# Xanthosine (entries 1 to 230 of 460)

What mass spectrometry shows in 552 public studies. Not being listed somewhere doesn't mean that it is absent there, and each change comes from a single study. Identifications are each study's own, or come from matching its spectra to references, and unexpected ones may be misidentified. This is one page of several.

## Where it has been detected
- feces (Mus musculus) [46 studies]
- liver (Mus musculus) [31 studies]
- feces (Homo sapiens) [29 studies]
- blood serum (Mus musculus) [27 studies]
- urine (Homo sapiens) [14 studies]
- cecal contents (Mus musculus) [14 studies]
- blood plasma (Homo sapiens) [11 studies]
- colon contents (Mus musculus) [11 studies]
- rumen fluid (Bos taurus) [9 studies]
- blood serum (Rattus norvegicus) [8 studies]
- brain (Mus musculus) [7 studies]
- blood serum (Homo sapiens) [6 studies]
- blood plasma (Mus musculus) [6 studies]
- heart (Mus musculus) [6 studies]
- cecal contents (Gallus gallus) [4 studies]
- colon (Mus musculus) [4 studies]
- cecal contents (Rattus norvegicus) [4 studies]
- feces (Rattus norvegicus) [4 studies]
- liver (Rattus norvegicus) [4 studies]
- cultured cells (Staphylococcus aureus) [4 studies]
- feces (Bos taurus) [3 studies]
- head (Drosophila melanogaster) [3 studies]
- cultured cells (Escherichia coli) [3 studies]
- colon (Homo sapiens) [3 studies]
- intestinal contents (Mus musculus) [3 studies]
- kidney (Mus musculus) [3 studies]
- blood plasma (Rattus norvegicus) [3 studies]
- cultured cells (Schizosaccharomyces pombe) [3 studies]
- blood serum (Sus scrofa) [3 studies]
- cultured cells (Bacillus siamensis) [2 studies]
- blood plasma (Bos taurus) [2 studies]
- rectal contents (Bos taurus) [2 studies]
- blood serum (Bos taurus) [2 studies]
- rumen fluid (Capra hircus) [2 studies]
- intestinal contents (Cyprinus carpio) [2 studies]
- liver (Eleutheronema tetradactylum) [2 studies]
- blood plasma (Gallus gallus) [2 studies]
- root (Glycine max) [2 studies]
- seed (Glycine max) [2 studies]
- cultured cells (Helicobacter pylori) [2 studies]
- HEK293 cells (Homo sapiens) [2 studies]
- breast milk (Homo sapiens) [2 studies]
- cultured cells (Klebsiella pneumoniae) [2 studies]
- intestinal contents (Larimichthys crocea) [2 studies]
- cultured cells (Microcystis aeruginosa) [2 studies]
- cerebral cortex (Mus musculus) [2 studies]
- lung (Mus musculus) [2 studies]
- hippocampus (Mus musculus) [2 studies]
- testis (Mus musculus) [2 studies]
- placenta (Mus musculus) [2 studies]
- gastrocnemius muscle (Mus musculus) [2 studies]
- liver (Oncorhynchus mykiss) [2 studies]
- grain (Oryza sativa) [2 studies]
- blood serum (Ovis aries) [2 studies]
- esophagus (Rattus norvegicus) [2 studies]
- cultured cells (Salmonella enterica) [2 studies]
- leaf (Triticum aestivum) [2 studies]
- rhizosphere soil (microbial community with Salix matsudana) [2 studies]
- intestinal contents (Acrossocheilus fasciatus) [1 study]
- salivary gland (Aedes aegypti) [1 study]
- cultured cells (Aeromonas veronii) [1 study]
- cultured cells (Alexandrium pacificum) [1 study]
- leaf (Amaranthus caudatus) [1 study]
- seed (Amaranthus caudatus) [1 study]
- leaf (Amaranthus cruentus) [1 study]
- seed (Amaranthus cruentus) [1 study]
- leaf (Amaranthus hypochondriacus) [1 study]
- seed (Amaranthus hypochondriacus) [1 study]
- feces (Andrias davidianus) [1 study]
- larva (Anisakis simplex) [1 study]
- brain (Apis mellifera) [1 study]
- hindgut (Apis mellifera) [1 study]
- abdomen (Apis mellifera) [1 study]
- hemolymph (Apis mellifera) [1 study]
- liver (Aquarana catesbeiana) [1 study]
- root (Arabidopsis thaliana) [1 study]
- whole plant (Arabidopsis thaliana) [1 study]
- leaf (Arabidopsis thaliana) [1 study]
- leaf (Arabidopsis thaliana with Pseudomonas syringae) [1 study]
- mycelium (Aspergillus fumigatus) [1 study]
- polyp (Aurelia coerulea) [1 study]
- polyp (Aurelia coerulea with Bacillus paramycoides) [1 study]
- fruiting body (Auricularia heimuer) [1 study]
- cultured cells (Auxenochlorella pyrenoidosa) [1 study]
- leaf (Avena sativa) [1 study]
- cultured cells (Bacteria) [1 study]
- whole organism (Bombyx mori) [1 study]
- Malpighian tubules (Bombyx mori) [1 study]
- lung (Bos grunniens) [1 study]
- liver (Bos grunniens) [1 study]
- rumen fluid (Bos grunniens) [1 study]
- jejunum (Bos grunniens) [1 study]
- jejunum (Bos grunniens with Escherichia coli) [1 study]
- jejunum (Bos grunniens with Escherichia coli with Pediococcus pentosaceus) [1 study]
- liver (Bos taurus) [1 study]
- tea infusion (Camellia sinensis) [1 study]
- leaf (Camellia sinensis) [1 study]
- ovary (Canis lupus familiaris) [1 study]
- inflorescence (Cannabis sativa) [1 study]
- rectal contents (Capra hircus) [1 study]
- blood serum (Capra hircus) [1 study]
- ovary (Capra hircus) [1 study]
- uterus (Capra hircus) [1 study]
- feces (Cervus elaphus) [1 study]
- antler tip mesenchyme (Cervus nippon) [1 study]
- cultured cells (Chaetoceros affinis) [1 study]
- seed (Chenopodium quinoa) [1 study]
- cultured cells (Chlorella) [1 study]
- cultured cells (Chromochloris zofingiensis) [1 study]
- cultured cells (Comamonas testosteroni) [1 study]
- root (Cucurbita pepo) [1 study]
- carcass (Drosophila melanogaster) [1 study]
- whole body (Drosophila melanogaster) [1 study]
- brain (Eleutheronema tetradactylum) [1 study]
- intestine (Eleutheronema tetradactylum) [1 study]
- cultured cells (Enterococcus faecalis) [1 study]
- feces (Felis catus) [1 study]
- root (Fragaria x ananassa) [1 study]
- lung (Gallus gallus) [1 study]
- lung (Gallus gallus with Avian orthoavulavirus 1) [1 study]
- blood plasma (Gallus gallus with Mycoplasma synoviae) [1 study]
- blood serum (Gallus gallus) [1 study]
- cecum (Gallus gallus) [1 study]
- jejunal contents (Gallus gallus) [1 study]
- feces (Gallus gallus) [1 study]
- liver (Gallus gallus) [1 study]
- subcutaneous adipose tissue (Gallus gallus domesticus) [1 study]
- leaf (Ginkgo biloba) [1 study]
- tempeh (Glycine max with Rhizopus sp.) [1 study]
- cultured cells (Hannaella zeae) [1 study]
- liver (Homo sapiens) [1 study]
- saliva (Homo sapiens) [1 study]
- HONE-1 cells (Homo sapiens) [1 study]
- myometrium (Homo sapiens) [1 study]
- colorectal tumor (Homo sapiens) [1 study]
- vaginal secretion (Homo sapiens) [1 study]
- vagina (Homo sapiens) [1 study]
- HCT116 cells (Homo sapiens) [1 study]
- Huh7 cells (Homo sapiens) [1 study]
- H1792 cells (Homo sapiens) [1 study]
- bronchoalveolar lavage fluid (Homo sapiens) [1 study]
- colostrum (Homo sapiens) [1 study]
- HK-2 cells (Homo sapiens) [1 study]
- A549 cells (Homo sapiens) [1 study]
- dried blood spot (Homo sapiens) [1 study]
- diabetic foot ulcer (Homo sapiens with Staphylococcus aureus) [1 study]
- AGS cells (Homo sapiens) [1 study]
- THLE-2 cells (Homo sapiens) [1 study]
- monocytes (Homo sapiens) [1 study]
- adipose tissue (Homo sapiens) [1 study]
- skin fibroblasts (Homo sapiens) [1 study]
- platelets (Homo sapiens) [1 study]
- kidney (Homo sapiens) [1 study]
- biliary organoids (Homo sapiens) [1 study]
- podocytes (Homo sapiens) [1 study]
- AGS cells (Homo sapiens with Helicobacter pylori) [1 study]
- corneal epithelial cells (Homo sapiens) [1 study]
- corneal epithelial cells (Homo sapiens with Panax notoginseng) [1 study]
- A2780/DDP cells (Homo sapiens) [1 study]
- bronchial epithelial lining fluid (Homo sapiens) [1 study]
- nasal lavage fluid (Homo sapiens) [1 study]
- sputum (Homo sapiens) [1 study]
- PC-3M cells (Homo sapiens) [1 study]
- skin (Homo sapiens) [1 study]
- patient-derived xenograft tumor (Homo sapiens with Mus musculus) [1 study]
- breast tumor (Homo sapiens) [1 study]
- meconium (Homo sapiens) [1 study]
- uterine fluid (Homo sapiens) [1 study]
- SCC13 cells (Homo sapiens) [1 study]
- MCF-7 cells (Homo sapiens) [1 study]
- MDA-MB-231 cells (Homo sapiens) [1 study]
- glioblastoma xenograft (Homo sapiens with Mus musculus) [1 study]
- nasal mucus (Homo sapiens) [1 study]
- ascending aorta (Homo sapiens) [1 study]
- colorectum (Homo sapiens) [1 study]
- THP-1 cells (Homo sapiens) [1 study]
- pancreas (Homo sapiens) [1 study]
- Panc 10.05 cells (Homo sapiens) [1 study]
- HepG2 cells (Homo sapiens) [1 study]
- ISE6 cells (Ixodes scapularis) [1 study]
- ISE6 cells (Ixodes scapularis with Anaplasma phagocytophilum) [1 study]
- ISE6 cells (Ixodes scapularis with Borrelia burgdorferi) [1 study]
- ISE6 cells (Ixodes scapularis with Rickettsia buchneri) [1 study]
- bud (Lycium barbarum) [1 study]
- anterior insular cortex (Macaca fascicularis) [1 study]
- parietal cortex (Macaca fascicularis) [1 study]
- primary visual cortex (Macaca fascicularis) [1 study]
- colon (Macaca fascicularis) [1 study]
- hemolymph (Macrobrachium rosenbergii) [1 study]
- root (Medicago sativa) [1 study]
- leaf (Medicago sativa) [1 study]
- seed (Medicago truncatula) [1 study]
- cultured cells (Micromonas pusilla) [1 study]
- intestinal contents (Micropterus salmoides) [1 study]
- root (Monochasma savatieri) [1 study]
- glioblastoma (Mus musculus) [1 study]
- cecal contents (Mus musculus with Clostridioides difficile) [1 study]
- bone marrow-derived dendritic cells (Mus musculus) [1 study]
- chondrocytes (Mus musculus) [1 study]
- duodenal contents (Mus musculus) [1 study]
- jejunal contents (Mus musculus) [1 study]
- ileal contents (Mus musculus) [1 study]
- feces (Mus musculus with Romboutsia ilealis) [1 study]
- lung (Mus musculus with Aspergillus fumigatus) [1 study]
- brown adipocytes (Mus musculus) [1 study]
- feces (Mus musculus with Chlamydia muridarum) [1 study]
- B16 cells (Mus musculus) [1 study]
- tumor-associated macrophages (Mus musculus) [1 study]
- oral squamous cell carcinoma (Mus musculus) [1 study]
- femur (Mus musculus) [1 study]
- heart left ventricle (Mus musculus) [1 study]
- feces (Mus musculus with Rhizopus microsporus) [1 study]
- RAW264.7 cells (Mus musculus) [1 study]
- hepatocellular carcinoma (Mus musculus) [1 study]
- jejunum (Mus musculus) [1 study]
- medial prefrontal cortex (Mus musculus) [1 study]
- frontal lobe (Mus musculus) [1 study]
- feces (Mus musculus with Limosilactobacillus fermentum) [1 study]
- 4T1 tumor (Mus musculus) [1 study]
- MSIE cells (Mus musculus) [1 study]
- intestine (Mus musculus) [1 study]
- liver tumor (Mus musculus) [1 study]
- colorectal tumor (Mus musculus) [1 study]
- subcutaneous adipose tissue (Mus musculus) [1 study]
- colonic contents (Mus musculus) [1 study]
- gut contents (Mus musculus) [1 study]
- intestinal contents (Mus musculus with Escherichia coli) [1 study]
- stomach (Mus musculus) [1 study]
- small intestinal content (Mus musculus) [1 study]
- lens fiber cells (Mus musculus) [1 study]